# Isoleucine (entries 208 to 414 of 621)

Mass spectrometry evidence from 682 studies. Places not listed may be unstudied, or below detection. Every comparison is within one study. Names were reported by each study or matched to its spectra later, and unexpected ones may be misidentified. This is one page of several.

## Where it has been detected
* Hep3B cells (Homo sapiens) — 1 study
* gastric cancer cell lines (Homo sapiens) — 1 study
* corneal epithelial cells (Homo sapiens) — 1 study
* corneal epithelial cells (Homo sapiens with Panax notoginseng) — 1 study
* A2780/DDP cells (Homo sapiens) — 1 study
* bronchial epithelial lining fluid (Homo sapiens) — 1 study
* nasal lavage fluid (Homo sapiens) — 1 study
* Ramos cells (Homo sapiens) — 1 study
* B cells (Homo sapiens) — 1 study
* B cells (Homo sapiens with Human gammaherpesvirus 4) — 1 study
* PC-3M cells (Homo sapiens) — 1 study
* ciPTEC cells (Homo sapiens) — 1 study
* sweat (Homo sapiens) — 1 study
* Calu-3 cells (Homo sapiens) — 1 study
* skin (Homo sapiens) — 1 study
* HEK293T cells (Homo sapiens) — 1 study
* patient-derived xenograft tumor (Homo sapiens with Mus musculus) — 1 study
* breast tumor (Homo sapiens) — 1 study
* meconium (Homo sapiens) — 1 study
* leukocytes (Homo sapiens) — 1 study
* THP-1 cells (Homo sapiens) — 1 study
* U-87 MG cells (Homo sapiens) — 1 study
* U-373MG cells (Homo sapiens) — 1 study
* semen (Homo sapiens) — 1 study
* MCF-7 cells (Homo sapiens) — 1 study
* MDA-MB-231 cells (Homo sapiens) — 1 study
* HSC-3 cells (Homo sapiens) — 1 study
* ciPTEC-14.4 cells (Homo sapiens) — 1 study
* milk (Homo sapiens) — 1 study
* visceral adipose tissue (Homo sapiens) — 1 study
* glioblastoma xenograft (Homo sapiens with Mus musculus) — 1 study
* nasal mucus (Homo sapiens) — 1 study
* neuroepithelial stem cells (Homo sapiens) — 1 study
* HepG2 cells (Homo sapiens) — 1 study
* MOLT-16 cells (Homo sapiens) — 1 study
* ascending aorta (Homo sapiens) — 1 study
* colorectum (Homo sapiens) — 1 study
* OVCAR-8 cells (Homo sapiens) — 1 study
* 786-O cells (Homo sapiens) — 1 study
* pancreas (Homo sapiens) — 1 study
* Panc 10.05 cells (Homo sapiens) — 1 study
* leaf (Hordeum vulgare) — 1 study
* grain (Hordeum vulgare) — 1 study
* ISE6 cells (Ixodes scapularis) — 1 study
* ISE6 cells (Ixodes scapularis with Anaplasma phagocytophilum) — 1 study
* ISE6 cells (Ixodes scapularis with Borrelia burgdorferi) — 1 study
* ISE6 cells (Ixodes scapularis with Rickettsia buchneri) — 1 study
* cultured cells (Lactiplantibacillus plantarum) — 1 study
* promastigotes (Leishmania donovani) — 1 study
* whole plant (Lemna aequinoctialis) — 1 study
* aerial parts (Limoniastrum monopetalum) — 1 study
* shoot (Lotus japonicus) — 1 study
* forewing (Lycorma delicatula) — 1 study
* anterior insular cortex (Macaca fascicularis) — 1 study
* parietal cortex (Macaca fascicularis) — 1 study
* primary visual cortex (Macaca fascicularis) — 1 study
* colon (Macaca fascicularis) — 1 study
* blood plasma (Macaca fascicularis with Plasmodium knowlesi) — 1 study
* bone marrow plasma (Macaca fascicularis with Plasmodium knowlesi) — 1 study
* blood plasma (Macaca mulatta with Plasmodium coatneyi) — 1 study
* bone marrow plasma (Macaca mulatta with Plasmodium knowlesi) — 1 study
* cerebrospinal fluid (Macaca mulatta with Plasmodium knowlesi) — 1 study
* hepatopancreas (Macrobrachium nipponense) — 1 study
* leaf (Medicago sativa) — 1 study
* seed (Medicago truncatula) — 1 study
* cultured cells (Mesotaenium endlicherianum) — 1 study
* bone marrow mesenchymal stromal cells (Mus musculus) — 1 study
* bone marrow-derived dendritic cells (Mus musculus) — 1 study
* duodenal contents (Mus musculus) — 1 study
* jejunal contents (Mus musculus) — 1 study
* ileal contents (Mus musculus) — 1 study
* lung (Mus musculus with Aspergillus fumigatus) — 1 study
* brown adipocytes (Mus musculus) — 1 study
* sperm (Mus musculus) — 1 study
* stomach (Mus musculus) — 1 study
* B16 cells (Mus musculus) — 1 study
* tumor-associated macrophages (Mus musculus) — 1 study
* femur (Mus musculus) — 1 study
* heart left ventricle (Mus musculus) — 1 study
* hepatocellular carcinoma (Mus musculus) — 1 study
* eosinophils (Mus musculus) — 1 study
* feces (Mus musculus with Rhizopus microsporus) — 1 study
* jejunum (Mus musculus) — 1 study
* medial prefrontal cortex (Mus musculus) — 1 study
* intestinal contents (Mus musculus) — 1 study
* feces (Mus musculus with Limosilactobacillus fermentum) — 1 study
* hippocampus (Mus musculus) — 1 study
* MSIE cells (Mus musculus) — 1 study
* colon (Mus musculus) — 1 study
* mammary epithelial organoids (Mus musculus) — 1 study
* subcutaneous adipose tissue (Mus musculus) — 1 study
* lung (Mus musculus) — 1 study
* J2 macrophages (Mus musculus) — 1 study
* J2 macrophages (Mus musculus with Cowpox virus) — 1 study
* NIH-3T3 cells (Mus musculus) — 1 study
* lens (Mus musculus) — 1 study
* lens fiber cells (Mus musculus) — 1 study
* epididymal white adipose tissue (Mus musculus) — 1 study
* visceral white adipose tissue (Mus musculus) — 1 study
* embryonic stem cells (Mus musculus) — 1 study
* prostate (Mus musculus) — 1 study
* fetal serum (Mus musculus) — 1 study
* Th1 cells (Mus musculus) — 1 study
* urine (Mus musculus) — 1 study
* entorhinal cortex (Mus musculus) — 1 study
* primary visual cortex (Mus musculus) — 1 study
* induced renal tubular epithelial cells (Mus musculus) — 1 study
* mIMCD-3 cells (Mus musculus) — 1 study
* uterus (Mus musculus) — 1 study
* renal cortex (Mus musculus) — 1 study
* renal medulla (Mus musculus) — 1 study
* striatum (Mus musculus) — 1 study
* spleen (Mus musculus) — 1 study
* spleen (Mus musculus with Vibrio parahaemolyticus) — 1 study
* articular cartilage (Mus musculus) — 1 study
* bone marrow monocytes (Mus musculus) — 1 study
* testis (Mus musculus) — 1 study
* leaf (Nicotiana benthamiana) — 1 study
* leaf (Nicotiana tabacum with Bacillus velezensis) — 1 study
* leaf (Nicotiana tabacum with Enterobacter hormaechei) — 1 study
* leaf (Nicotiana tabacum) — 1 study
* head kidney monocytes/macrophages (Oreochromis niloticus) — 1 study
* blood serum (Oreochromis niloticus) — 1 study
* longissimus dorsi muscle (Oryctolagus cuniculus) — 1 study
* leaf sheath (Oryza sativa) — 1 study
* blood plasma (Ovis aries) — 1 study
* colonic contents (Ovis aries) — 1 study
* rumen contents (Ovis aries) — 1 study
* milk (Ovis aries) — 1 study
* root (Paeonia lactiflora) — 1 study
* fruit (Panax ginseng) — 1 study
* root (Panicum virgatum with Laccaria bicolor) — 1 study
* hepatopancreas (Penaeus vannamei) — 1 study
* root (Peucedanum praeruptorum) — 1 study
* stem (Peucedanum praeruptorum) — 1 study
* leaf (Peucedanum praeruptorum) — 1 study
* flower (Peucedanum praeruptorum) — 1 study
* fruit (Peucedanum praeruptorum) — 1 study
* cultured cells (Phaeodactylum tricornutum) — 1 study
* mycelium (Phytophthora nicotianae) — 1 study
* leaf (Pisum sativum) — 1 study
* leaf (Populus deltoides) — 1 study
* phloem (Populus deltoides) — 1 study
* phloem (Populus tremula) — 1 study
* cambium (Populus tremula) — 1 study
* expanding xylem (Populus tremula) — 1 study
* mature xylem (Populus tremula) — 1 study
* root (Populus tremula × Populus tremuloides) — 1 study
* cultured cells (Prochlorococcus marinus) — 1 study
* cultured cells (Proteus mirabilis) — 1 study
* cultured cells (Prymnesium polylepis) — 1 study
* cultured cells (Pseudo-nitzschia multistriata) — 1 study
* brain (Rattus norvegicus) — 1 study
* colon (Rattus norvegicus) — 1 study
* CTX TNA2 cells (Rattus norvegicus) — 1 study
* kidney (Rattus norvegicus) — 1 study
* callus (Rhododendron bailiense) — 1 study
* bark (Salix integra) — 1 study
* bark (Salix miyabeana) — 1 study
* flower (Salix songarica) — 1 study
* leaf (Salix songarica) — 1 study
* bark (Salix × jiangsuensis) — 1 study
* gill (Scapharca subcrenata) — 1 study
* intestine (Seriola dumerili) — 1 study
* liver (Silurus meridionalis) — 1 study
* fruit (Solanum lycopersicum) — 1 study
* ovary (Solanum lycopersicum) — 1 study
* whole plant (Spirodela polyrhiza) — 1 study
* biofilm (Staphylococcus aureus) — 1 study
* cultured cells (Streptococcus pyogenes) — 1 study
* cultured cells (Streptomyces clavuligerus) — 1 study
* embryo (Strongylocentrotus purpuratus) — 1 study
* immature Sertoli cells (Sus scrofa) — 1 study
* biceps femoris muscle (Sus scrofa) — 1 study
* feces (Sus scrofa) — 1 study
* blood plasma (Sus scrofa) — 1 study
* cecal content (Sus scrofa) — 1 study
* colon contents (Sus scrofa) — 1 study
* placenta (Sus scrofa) — 1 study
* liver (Sus scrofa) — 1 study
* longissimus dorsi muscle (Sus scrofa) — 1 study
* heart (Sus scrofa) — 1 study
* ileum (Sus scrofa) — 1 study
* IPEC-J2 cells (Sus scrofa) — 1 study
* IPEC-J2 cells (Sus scrofa with Porcine epidemic diarrhea virus) — 1 study
* IPEC-J2 cells (Sus scrofa with Rotavirus A) — 1 study
* IPEC-J2 cells (Sus scrofa with Rotavirus A with Porcine epidemic diarrhea virus) — 1 study
* cultured cells (Synechococcus sp.) — 1 study
* pupa (Telenomus remus) — 1 study
* cultured cells (Thalassiosira pseudonana) — 1 study
* cultured cells (Thalassiosira sp.) — 1 study
* spike (Triticum aestivum) — 1 study
* grain (Triticum aestivum) — 1 study
* leaf (Triticum aestivum with Zymoseptoria tritici) — 1 study
* bloodstream form (Trypanosoma brucei) — 1 study
* epimastigotes (Trypanosoma cruzi) — 1 study
* flower (Vitex negundo) — 1 study
* stem (Vitex negundo) — 1 study
* leaf (Vitex negundo) — 1 study
* grape must (Vitis vinifera with Saccharomyces cerevisiae) — 1 study
* berry (Vitis vinifera) — 1 study
* wine (Vitis vinifera) — 1 study
* cane (Vitis vinifera) — 1 study
* leaf (Vitis vinifera) — 1 study
* rhizosphere soil (microbial community) — 1 study
* soil (microbial community) — 1 study
* grassland soil (microbial community) — 1 study